# Hi-MYC versus wild-type dorsolateral prostate in FVB mice on a high-fat diet

Hi-MYC mice express human c-MYC in the prostate epithelium from an androgen-responsive probasin promoter and develop invasive prostate adenocarcinoma. Hi-MYC and wild-type FVB males were fed a purified high-fat diet (60% of calories from fat, rich in saturated fat) for 21 weeks. Their dorsolateral prostate lobes were then profiled at 24 weeks of age by untargeted LC-MS/MS. The high-fat diet accelerates the progression of MYC-driven tumours in this model.

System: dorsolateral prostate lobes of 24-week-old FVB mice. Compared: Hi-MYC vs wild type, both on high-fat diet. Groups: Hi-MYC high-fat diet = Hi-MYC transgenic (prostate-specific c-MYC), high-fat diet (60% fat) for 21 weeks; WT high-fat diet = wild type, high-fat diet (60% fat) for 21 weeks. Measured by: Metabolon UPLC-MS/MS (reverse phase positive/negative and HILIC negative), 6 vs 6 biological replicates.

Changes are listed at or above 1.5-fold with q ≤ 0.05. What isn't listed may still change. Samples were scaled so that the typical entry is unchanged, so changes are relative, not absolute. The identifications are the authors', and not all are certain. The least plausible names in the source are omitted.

Of 560 compounds compared, 135 were higher and 90 lower in “Hi-MYC high-fat diet” than in “WT high-fat diet”.

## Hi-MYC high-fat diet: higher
LPS 18:0 (tentative): 98-fold, 6/6 agree, q=3e-08; Kynurenine: 29-fold, 6/6 agree, q=7e-09; LPS 16:0 (tentative): 28-fold, 6/6 agree, q=4e-08; Docosahexaenoic acid: 26-fold, 6/6 agree, q=1e-08; LPE 18:1: 24-fold, 6/6 agree, q=6e-09; LPE 18:0: 23-fold, 6/6 agree, q=2e-09; LPE 16:0: 22-fold, 6/6 agree, q=1e-08; FA 24:6: 19-fold, 6/6 agree, q=1e-08; LPC 16:1 (tentative): 16-fold, 6/6 agree, q=2e-07; LPC 18:1: 15-fold, 6/6 agree, q=1e-07; LPE P-18:1 (tentative): 14-fold, 6/6 agree, q=4e-07; LPG 16:0 (tentative): 14-fold, 6/6 agree, q=1e-08; LPE 18:0 (tentative): 13-fold, 6/6 agree, q=2e-09; 2-Hydroxynervonic acid (tentative): 12-fold, 6/6 agree, q=3e-09; FA 20:3: 12-fold, 6/6 agree, q=3e-08; LPE 18:2 (tentative): 12-fold, 6/6 agree, q=1e-08; FA 22:5: 11-fold, 6/6 agree, q=6e-08; LPE P-16:0 (tentative): 11-fold, 6/6 agree, q=9e-08; SM 18:2;O2/23:1 (tentative): 8.7-fold, 6/6 agree, q=1e-05; FA 22:4: 8.6-fold, 6/6 agree, q=2e-08; LPS 18:1: 8.5-fold, 6/6 agree, q=1e-07; LPC 18:2: 7.4-fold, 6/6 agree, q=5e-06; Cysteinylglycine disulfide (tentative): 7.2-fold, 6/6 agree, q=1e-07.
Linoleic acid: 7.2-fold, 6/6 agree, q=2e-07; Arachidonic acid: 7.2-fold, 6/6 agree, q=2e-07; Uric acid: 7-fold, 6/6 agree, q=2e-08; LPE P-18:0 (tentative): 6.8-fold, 6/6 agree, q=1e-07; Cystine: 6.5-fold, 6/6 agree, q=3e-09; Ornithine: 6.4-fold, 6/6 agree, q=5e-10; LPG 18:2 (tentative): 6.3-fold, 6/6 agree, q=6e-07; LPG 18:0: 6.2-fold, 6/6 agree, q=1e-07; S-Sulfocysteine: 6.2-fold, 6/6 agree, q=3e-07; LPI 18:1: 5.9-fold, 6/6 agree, q=9e-07; Deoxycytidine: 5.8-fold, 6/6 agree, q=3e-08; Nicotinamide riboside: 5.8-fold, 6/6 agree, q=4e-07; LPC 16:0: 5.7-fold, 6/6 agree, q=5e-06; 3'-UMP: 5.6-fold, 6/6 agree, q=1e-08; Methionine sulfoxide: 5.4-fold, 6/6 agree, q=7e-09; Thymidine: 5.1-fold, 6/6 agree, q=1e-07; LPC P-16:0 (tentative): 5.1-fold, 6/6 agree, q=0.0001; Retinol: 4.9-fold, 6/6 agree, q=2e-05; Cer 18:1;O2/16:0;OH: 4.9-fold, 6/6 agree, q=5e-05; Betaine: 4.5-fold, 6/6 agree, q=6e-09; LPC 18:0: 4.2-fold, 6/6 agree, q=2e-05; Gly-Val: 4.1-fold, 6/6 agree, q=1e-05; FA 22:3: 4.1-fold, 6/6 agree, q=3e-07.
CAR 20:0 (tentative): 4.1-fold, 6/6 agree, q=4e-05; SPH 17:1;O2: 3.9-fold, 6/6 agree, q=0.001; LPI 18:0: 3.9-fold, 6/6 agree, q=8e-07; LPC 16:0 (tentative): 3.7-fold, 6/6 agree, q=1e-05; Oleoylcholine: 3.6-fold, 6/6 agree, q=0.0001; N6-Carbamoylthreonyladenosine: 3.6-fold, 6/6 agree, q=2e-06; 2'-CMP or 3'-CMP: 3.6-fold, 6/6 agree, q=4e-08; LPI 16:0 (tentative): 3.5-fold, 6/6 agree, q=1e-05; Kynurenic acid: 3.5-fold, 6/6 agree, q=0.0001; LPG 18:1 (tentative): 3.4-fold, 6/6 agree, q=5e-07; 3'-GMP: 3.4-fold, 6/6 agree, q=0.0002; Desmosterol: 3.4-fold, 6/6 agree, q=6e-05; Pentadecanoic acid: 3.3-fold, 6/6 agree, q=3e-06; N6-Methyllysine: 3.3-fold, 6/6 agree, q=5e-06; Guanidoacetic acid: 3.3-fold, 6/6 agree, q=2e-06; Phosphoenolpyruvic acid: 3.2-fold, 6/6 agree, q=1e-05; Linoleoyl ethanolamide: 3.2-fold, 6/6 agree, q=2e-05; 2-Hydroxypalmitic acid: 3.1-fold, 6/6 agree, q=2e-06; FA 17:1: 3.1-fold, 6/6 agree, q=6e-05; Tyr-Gly: 3.1-fold, 6/6 agree, q=0.0006; CAR 22:1 (tentative): 3-fold, 6/6 agree, q=0.03; Oleoyl ethanolamide: 3-fold, 6/6 agree, q=1e-06; 2-Hydroxystearic acid: 2.9-fold, 6/6 agree, q=5e-06.
Ribulonic acid or Xylulonic acid or Lyxonic acid (tentative): 2.9-fold, 6/6 agree, q=1e-06; Oleic acid or Vaccenic acid: 2.9-fold, 6/6 agree, q=6e-05; FA 22:2: 2.9-fold, 6/6 agree, q=1e-06; FA 19:1: 2.6-fold, 6/6 agree, q=1e-05; Linoleoylcholine (tentative): 2.5-fold, 6/6 agree, q=0.006; Guanylylcytidine: 2.5-fold, 6/6 agree, q=7e-05; LPC 24:0: 2.4-fold, 6/6 agree, q=0.002; Palmitoylethanolamide: 2.4-fold, 6/6 agree, q=3e-05; LPI 18:2 (tentative): 2.4-fold, 6/6 agree, q=6e-05; 3-Phosphoglyceric acid: 2.4-fold, 6/6 agree, q=0.0008; 3'-AMP: 2.4-fold, 6/6 agree, q=0.003; Leu-Gly: 2.3-fold, 6/6 agree, q=0.004; Guanylyl-(3'-5')-uridine: 2.3-fold, 6/6 agree, q=2e-05; SM 41:2;O2 (tentative): 2.3-fold, 6/6 agree, q=4e-05; 2'-O-Methylcytidine: 2.3-fold, 6/6 agree, q=0.0004; SM 18:1;O2/16:0;O: 2.3-fold, 6/6 agree, q=3e-06; 7-Methylguanine: 2.2-fold, 6/6 agree, q=0.02; Xanthine: 2.2-fold, 6/6 agree, q=5e-06; Xanthosine: 2.2-fold, 6/6 agree, q=0.0008; Sphinganine: 2.1-fold, 6/6 agree, q=0.004; Cystathionine: 2.1-fold, 5/6 agree, q=0.03; Leu-Gln (tentative): 2.1-fold, 6/6 agree, q=0.003; Deoxyuridine: 2.1-fold, 6/6 agree, q=0.01.
FA 22:1: 2-fold, 6/6 agree, q=5e-05; Adenylyl-(3'-5')-uridine: 2-fold, 6/6 agree, q=0.0004; Phe-Gly: 2-fold, 6/6 agree, q=0.02; EPA: 2-fold, 6/6 agree, q=0.0008; Palmitoylcholine: 1.9-fold, 5/5 agree, q=0.02; LPI 20:4 (tentative): 1.9-fold, 6/6 agree, q=0.0002; Uracil: 1.9-fold, 6/6 agree, q=0.002; N-Acetylglucosaminylasparagine: 1.9-fold, 6/6 agree, q=0.0001; FA 18:3: 1.9-fold, 6/6 agree, q=0.005; 5'-Methylthioadenosine: 1.8-fold, 6/6 agree, q=3e-05; Sphingosine: 1.8-fold, 6/6 agree, q=0.002; gamma-Glu-Ile (tentative): 1.8-fold, 6/6 agree, q=0.01; N-Acetylglucosamine 6-phosphate: 1.8-fold, 6/6 agree, q=0.0003; Stearoyl ethanolamide: 1.8-fold, 6/6 agree, q=0.002; N-Acetylalanine: 1.7-fold, 6/6 agree, q=6e-05; SM 18:0;O2/16:0 (tentative): 1.7-fold, 6/6 agree, q=5e-05; gamma-Glu-Phe: 1.7-fold, 6/6 agree, q=0.02; PC 18:1_22:6 (tentative): 1.7-fold, 6/6 agree, q=0.0002; gamma-Glu-Thr: 1.7-fold, 6/6 agree, q=0.02; SM 42:3;O2 (tentative): 1.7-fold, 6/6 agree, q=3e-05; N6-Acetyllysine: 1.7-fold, 6/6 agree, q=0.003; CDP-choline: 1.7-fold, 6/6 agree, q=0.006; Adenylylguanosine (tentative): 1.7-fold, 6/6 agree, q=0.02.
Cytidine: 1.7-fold, 6/6 agree, q=0.002; DG 18:0_20:4 (tentative): 1.7-fold, 6/6 agree, q=0.03; LPE 20:4 (tentative): 1.7-fold, 6/6 agree, q=0.001; Trimethylamine N-oxide: 1.6-fold, 5/6 agree, q=0.02; PC 18:0_22:6: 1.6-fold, 6/6 agree, q=0.0007; PE 18:2_18:2 (tentative): 1.6-fold, 6/6 agree, q=0.01; Adenylyl(3'-5')cytidine: 1.6-fold, 6/6 agree, q=0.03; SM 33:1;O2 (tentative): 1.6-fold, 6/6 agree, q=0.0003; PI 18:0_20:4: 1.5-fold, 6/6 agree, q=0.008; S-Adenosylmethionine: 1.5-fold, 6/6 agree, q=0.0004; N-Acetylmethionine: 1.5-fold, 6/6 agree, q=0.004; SM 40:3;O2 (tentative): 1.5-fold, 6/6 agree, q=0.002; Proline: 1.5-fold, 6/6 agree, q=6e-05; Glutamic acid: 1.5-fold, 6/6 agree, q=6e-05; Thioproline: 1.5-fold, 6/6 agree, q=0.003.

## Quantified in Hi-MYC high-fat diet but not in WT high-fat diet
NMN: 6/6 replicates; Quinolinic acid: 6/6 replicates; Indole-3-carboxaldehyde: 6/6 replicates; Deoxyguanosine: 6/6 replicates; N-Acetyltyrosine: 5/6 replicates.

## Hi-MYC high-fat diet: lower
Fructose: 33-fold, 6/6 agree, q=9e-06; Mannitol or Sorbitol: 31-fold, 6/6 agree, q=2e-06; Glycerophosphoglycerol: 16-fold, 6/6 agree, q=5e-08; Erythritol: 12-fold, 6/6 agree, q=2e-07; beta-Citrylglutamic acid: 12-fold, 6/6 agree, q=8e-08; Adenosine: 10-fold, 6/6 agree, q=1e-06; Hypotaurine: 9.7-fold, 6/6 agree, q=6e-09; Mannose: 9.1-fold, 6/6 agree, q=8e-06; Cysteine-glutathione disulfide: 8.8-fold, 6/6 agree, q=4e-07; Glycerophosphoserine (tentative): 8.5-fold, 6/6 agree, q=2e-08; CoA-glutathione (tentative): 8.4-fold, 2/2 agree, q=0.0001.
Orotidine: 7.9-fold, 6/6 agree, q=2e-07; Adenine: 6.5-fold, 6/6 agree, q=2e-08; Glycerophosphoinositol (tentative): 5.1-fold, 6/6 agree, q=9e-08; Carnosine: 4.8-fold, 6/6 agree, q=2e-06; Arabonic acid or Xylonic acid: 4.4-fold, 6/6 agree, q=2e-06; epsilon-(gamma-Glutamyl)lysine: 4.2-fold, 6/6 agree, q=5e-06; Orotic acid: 4.1-fold, 6/6 agree, q=5e-06; Spermine: 4.1-fold, 6/6 agree, q=0.004; Prostaglandin E2: 3.9-fold, 6/6 agree, q=1e-05; Sedoheptulose: 3.5-fold, 6/6 agree, q=1e-07; Guanine: 3.4-fold, 6/6 agree, q=2e-05.
DG 34:3 (tentative): 3.4-fold, 6/6 agree, q=2e-05; Arabitol or Xylitol: 3.2-fold, 6/6 agree, q=3e-08; Acetylcholine: 3-fold, 6/6 agree, q=2e-05; Dihydroorotic acid: 2.9-fold, 5/5 agree, q=0.02; Glucose: 2.9-fold, 6/6 agree, q=0.0003; p-Cresol glucuronide (tentative): 2.8-fold, 5/6 agree, q=0.03; gamma-Glu-Cys: 2.7-fold, 6/6 agree, q=0.001; Phosphocholine: 2.7-fold, 6/6 agree, q=6e-05; 3,4-Dihydroxybutyric acid: 2.6-fold, 6/6 agree, q=9e-07; Fructoselysine: 2.5-fold, 6/6 agree, q=2e-05; gamma-Glu-Trp: 2.5-fold, 4/4 agree, q=7e-05.
Lanthionine: 2.5-fold, 6/6 agree, q=0.0002; AMP: 2.5-fold, 6/6 agree, q=6e-05; gamma-Glu-Glu: 2.3-fold, 6/6 agree, q=0.0001; CAR 3:0;DC: 2.3-fold, 6/6 agree, q=0.001; p-Cresol sulfate: 2.2-fold, 5/6 agree, q=0.02; 1-Ribosylimidazoleacetic acid (tentative): 2.2-fold, 5/6 agree, q=0.03; Isocitric lactone: 2.2-fold, 6/6 agree, q=0.0002; Maltose: 2.1-fold, 6/6 agree, q=0.0004; N-Acetylaspartylglutamic acid: 2.1-fold, 4/4 agree, q=0.02; Glycerophosphoethanolamine: 2.1-fold, 6/6 agree, q=1e-06; MG 16:1 (tentative): 2.1-fold, 6/6 agree, q=0.0004.
UMP: 2-fold, 6/6 agree, q=0.003; 1-Methylhistamine: 2-fold, 5/5 agree, q=0.0005; Pantothenic acid: 2-fold, 6/6 agree, q=1e-06; gamma-Glu-Gln: 2-fold, 6/6 agree, q=0.0001; Ketoleucine: 1.9-fold, 2/2 agree, q=0.01; ADP: 1.9-fold, 6/6 agree, q=0.0003; ADP-ribose: 1.9-fold, 6/6 agree, q=0.0003; Creatine: 1.9-fold, 6/6 agree, q=4e-07; Creatinine: 1.9-fold, 6/6 agree, q=2e-05; gamma-Tocopherol or beta-Tocopherol: 1.9-fold, 2/2 agree, q=0.01; LPA 20:4: 1.8-fold, 2/2 agree, q=0.02.
CAR 20:4: 1.8-fold, 6/6 agree, q=0.001; gamma-Glu-Met: 1.8-fold, 6/6 agree, q=0.0009; CAR 14:1 (tentative): 1.8-fold, 6/6 agree, q=0.006; N6,N6,N6-Trimethyllysine: 1.8-fold, 6/6 agree, q=6e-06; Heme: 1.8-fold, 2/2 agree, q=0.01; 3-Hydroxyisovalerylcarnitine: 1.7-fold, 6/6 agree, q=0.0001; Glycerol 2-phosphate: 1.7-fold, 6/6 agree, q=0.001; Inositol 1-phosphate: 1.7-fold, 6/6 agree, q=0.0004; Glycerophosphocholine: 1.7-fold, 6/6 agree, q=4e-05; PE P-18:1/18:1 (tentative): 1.7-fold, 6/6 agree, q=1e-05; SM 38:2;O2 (tentative): 1.7-fold, 6/6 agree, q=3e-05.
SM 18:1;O2/18:0: 1.7-fold, 6/6 agree, q=3e-05; Ribulose or Xylulose: 1.7-fold, 5/5 agree, q=0.0004; Glucuronic acid: 1.7-fold, 6/6 agree, q=0.0008; SM 38:1;O2 (tentative): 1.6-fold, 6/6 agree, q=3e-05; Pi-Methylimidazoleacetic acid: 1.6-fold, 5/6 agree, q=0.04; Coenzyme A: 1.6-fold, 5/5 agree, q=0.03; Thiamine monophosphate: 1.6-fold, 6/6 agree, q=4e-05; CAR 10:0;OH: 1.6-fold, 5/5 agree, q=0.0003; DG 18:1_18:2: 1.6-fold, 6/6 agree, q=0.0006; N-Acetylaspartic acid: 1.6-fold, 6/6 agree, q=0.0005; PE P-16:0/18:1 (tentative): 1.6-fold, 6/6 agree, q=0.0002.
Erythronic acid (tentative): 1.6-fold, 6/6 agree, q=7e-06; Thiamine: 1.5-fold, 6/6 agree, q=0.002; 5-Aminovaleric acid betaine: 1.5-fold, 6/6 agree, q=0.002; CAR 16:1 (tentative): 1.5-fold, 6/6 agree, q=0.009; Ergothioneine: 1.5-fold, 6/6 agree, q=0.02; Dehydroascorbic acid: 1.5-fold, 6/6 agree, q=4e-05; CAR 18:1;OH: 1.5-fold, 6/6 agree, q=0.0004; Threonic acid: 1.5-fold, 6/6 agree, q=5e-06; Mannonic acid (tentative): 1.5-fold, 6/6 agree, q=0.002; Pterin: 1.5-fold, 4/4 agree, q=0.007.

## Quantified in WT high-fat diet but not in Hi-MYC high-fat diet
Glutathione: 6/6 replicates; Cytidine 2',3'-cyclic phosphate: 6/6 replicates; Ophthalmic acid: 6/6 replicates.

Lysophospholipids, free polyunsaturated fatty acids and kynurenine rise most strongly in Hi-MYC prostates. Two glycolytic intermediates also rise, phosphoenolpyruvate up 3.2-fold and 3-phosphoglycerate up 2.4-fold. Sugars and polyols typical of the normal gland and its secretions fall steeply, including fructose, sorbitol or mannitol, erythritol and mannose, and glutathione was not detected in Hi-MYC tissue. Much of the contrast reflects tumour replacing normal glandular tissue rather than changes within one cell type.